# PC P-36:0

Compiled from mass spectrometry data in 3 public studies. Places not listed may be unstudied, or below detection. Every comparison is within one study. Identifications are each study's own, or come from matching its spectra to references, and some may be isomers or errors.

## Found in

- heart left ventricle (Homo sapiens)	1 study
- gastrocnemius muscle (Mus musculus)	1 study
- heart (Mus musculus)	1 study